Metabolite differences between sarafloxacin-resistant and susceptible Salmonella Typhimurium lines (HILIC LC-MS, positive mode)

A single Salmonella Typhimurium parent strain was serially passaged in LB broth in two ways. One line was kept in half-MIC sarafloxacin, raised stepwise until it became resistant to this veterinary fluoroquinolone. The other was passaged in parallel without drug and stayed susceptible. Both lines were grown in LB to exponential phase, washed, quenched and extracted, and their small molecules were compared by hydrophilic-interaction LC-MS in positive mode.

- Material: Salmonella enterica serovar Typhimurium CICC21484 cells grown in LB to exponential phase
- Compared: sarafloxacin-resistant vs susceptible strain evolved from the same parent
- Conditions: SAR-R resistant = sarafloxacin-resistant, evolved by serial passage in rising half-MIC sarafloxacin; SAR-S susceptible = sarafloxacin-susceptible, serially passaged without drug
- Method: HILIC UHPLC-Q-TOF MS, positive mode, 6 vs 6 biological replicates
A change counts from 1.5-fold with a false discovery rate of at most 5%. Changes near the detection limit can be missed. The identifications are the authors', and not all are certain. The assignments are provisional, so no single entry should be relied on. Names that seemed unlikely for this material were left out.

Of 78 compounds compared, 14 were higher and 11 lower in “SAR-R resistant” than in “SAR-S susceptible”.

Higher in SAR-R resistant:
- Leu-Val [26×, 6/6 agree]
- Val-Val [7.9×, 6/6 agree]
- Val-Trp [7.8×, 6/6 agree]
- Lys-Val [4.3×, 6/6 agree]
- Ala-Lys [3.2×, 6/6 agree]
- Val-Glu [3.1×, 6/6 agree]
- Pro-Phe [3×, 6/6 agree]
- Leu-Tyr [2.6×, 6/6 agree]
- Pro-Val [2.5×, 6/6 agree]
- Val-Met [2.5×, 6/6 agree]
- Pro-Gln [2×, 6/6 agree]
- Lys-Thr [1.9×, 6/6 agree]
- Pro-Thr [1.9×, 6/6 agree]
- Argininosuccinic acid [1.7×, 6/6 agree]

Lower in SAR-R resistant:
- Ser-Val [3.8×, 6/6 agree]
- Val-Ala [3×, 6/6 agree]
- Glycerophosphoethanolamine [2.4×, 5/6 agree]
- Dihydrouracil [2.1×, 6/6 agree]
- Glutathione disulfide [2.1×, 6/6 agree]
- UMP [2×, 6/6 agree]
- Val-Asp [2×, 6/6 agree]
- NAD+ [1.9×, 6/6 agree]
- Acetyl-CoA [1.7×, 6/6 agree]
- Glutathione [1.6×, 6/6 agree]
- Tryptophan [1.5×, 6/6 agree]

Most of the dipeptides that differ are higher in the resistant line, led by Leu-Val and other valine-containing dipeptides, although Ser-Val, Val-Ala and Val-Asp are lower. NAD+, acetyl-CoA, UMP, glutathione and glutathione disulfide are lower in the resistant line, which fits reduced central carbon and energy metabolism. The comparison rests on one evolved resistant lineage, so some differences may reflect other mutations acquired during passage rather than resistance itself.